High-fat diet versus chow: skeletal muscle metabolites in wild-type mice

Adult male wild-type C57BL/6J mice were fed either standard chow or a high-fat diet for several weeks. Skeletal muscle was collected after a 24-hour fast followed by 3 hours of refeeding. Metabolites were then measured by untargeted LC-MS/MS.

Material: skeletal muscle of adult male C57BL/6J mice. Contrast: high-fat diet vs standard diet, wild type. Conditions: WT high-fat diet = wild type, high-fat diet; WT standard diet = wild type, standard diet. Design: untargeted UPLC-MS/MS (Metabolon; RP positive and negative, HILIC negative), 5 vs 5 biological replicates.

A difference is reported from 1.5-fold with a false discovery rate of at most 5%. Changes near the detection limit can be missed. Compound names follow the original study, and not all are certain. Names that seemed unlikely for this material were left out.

Of 597 compounds compared, 56 were higher and 38 lower in “WT high-fat diet” than in “WT standard diet”.

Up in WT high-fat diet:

| molecule | factor |
| --- | --- |
| DG 30:1 | 25× |
| Lauric acid | 16× |
| Cer 32:1;O2 | 9.8× |
| PC 14:0_20:4 | 7.1× |
| FA 12:1 | 6.9× |
| MG 14:0 | 4.4× |
| SM 18:1;O2/14:0 or SM 16:1;O2/16:0 | 4.3× |
| SPB 16:1;O2 | 4× |
| PC 14:0_16:0 | 3.6× |
| 3-Hydroxybutyric acid | 3.5× |
| DG 32:1 | 3.4× |
| CoA-glutathione | 3.2× |
| DG 14:0_18:2 | 2.9× |
| Myristic acid | 2.8× |
| Capric acid | 2.8× |
| 3-Hydroxydodecanoic acid | 2.8× |
| 3-Hydroxyoctanoic acid | 2.7× |
| Dodecanedioic acid | 2.5× |
| CAR 12:0 | 2.5× |
| DG 14:0_18:1 or DG 16:0_16:1 | 2.5× |
| Homoarginine | 2.4× |
| PE 18:0_20:4 | 2.4× |
| 3-Hydroxyhexanoylcarnitine | 2.4× |
| CAR 10:0;OH | 2.3× |
| 3-Hydroxyhexanoic acid | 2.2× |
| CAR 6:0;OH | 2× |
| Adenylosuccinic acid | 2× |
| PE 16:0_16:0 | 1.9× |
| CAR 6:0 | 1.9× |
| 2-Hydroxydecanoic acid | 1.9× |
| PE 18:2_20:4 | 1.9× |
| 3-Hydroxydecanoic acid | 1.9× |
| Adenine | 1.9× |
| CAR 24:0 | 1.8× |
| LPE 18:0 | 1.8× |
| PE 18:0_18:2 | 1.8× |
| Hypotaurine | 1.8× |
| CAR 4:0;DC | 1.8× |
| Aconitic acid | 1.7× |
| PE 16:0_20:4 | 1.7× |
| PC 18:0_20:4 | 1.7× |
| Citric acid | 1.7× |
| 3-Ureidopropionic acid | 1.6× |
| gamma-Glu-Gln | 1.6× |
| FMN | 1.6× |
| Dimethylglycine | 1.6× |
| Cer 18:1;O2/18:0 | 1.6× |
| Sphingadienine | 1.5× |
| CDP-choline | 1.5× |
| PS 18:0_20:4 | 1.5× |
| PC 16:0_20:3 | 1.5× |

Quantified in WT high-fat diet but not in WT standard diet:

| name | replicates detected |
| --- | --- |
| N-Myristoyltaurine | 5/5 |
| DG 14:0_16:0 | 5/5 |
| 4-Ethylphenyl sulfate | 5/5 |
| SM 18:0;O2/14:0 | 5/5 |
| LPS 18:1 | 4/5 |

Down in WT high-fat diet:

| name | factor |
| --- | --- |
| CAR 18:3 | 7.6× |
| DG 18:2_18:2 | 6.7× |
| CAR 18:2 | 6× |
| Campesterol | 5.6× |
| DG 18:2_18:3 | 5.2× |
| CAR 20:2 | 4.5× |
| CAR 10:1 | 3.6× |
| MG 20:2 | 3.4× |
| Trimethylamine N-oxide | 3.4× |
| DG 18:2_22:6 | 3.3× |
| FA 18:3 | 3.2× |
| FA 16:2 | 2.9× |
| DG 18:1_18:2 | 2.8× |
| 4-Vinylphenol sulfate | 2.8× |
| CAR 18:1 | 2.6× |
| CAR 20:3 | 2.6× |
| FA 16:3 | 2.6× |
| CAR 16:1 | 2.4× |
| DG 18:2_20:4 | 2.3× |
| MG 18:3 | 2.3× |
| PC 16:1_18:3 | 2.2× |
| DG 16:0_18:2 | 2× |
| DG 34:3 | 2× |
| DG 16:0_18:3 | 2× |
| 13-HODE or 9-HODE | 1.9× |
| Homocitrulline | 1.9× |
| 1,5-Anhydroglucitol | 1.8× |
| DG 16:0_22:6 | 1.8× |
| Linoleic acid | 1.8× |
| Guanosine | 1.7× |
| DG 16:1_18:2 | 1.7× |
| SM 37:1;O2 | 1.7× |
| PC 18:1_22:6 | 1.6× |
| LPC 18:3 | 1.6× |
| Maltose | 1.6× |
| Methyl phosphate | 1.5× |
| Inosine | 1.5× |

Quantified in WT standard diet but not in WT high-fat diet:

| molecule | replicates detected |
| --- | --- |
| PC 18:2_18:3 | 5/5 |

Medium-chain fatty acids rise, along with their 3-hydroxy derivatives and saturated medium-chain acylcarnitines, as do diacylglycerols, phospholipids and sphingolipids containing myristate. The ketone body 3-hydroxybutyrate also rises. Linoleic acid, most diacylglycerols and long-chain acylcarnitines carrying linoleate or linolenate, campesterol and trimethylamine N-oxide fall. Much of the pattern reflects differences in dietary fat and plant ingredients, not only changes in muscle metabolism.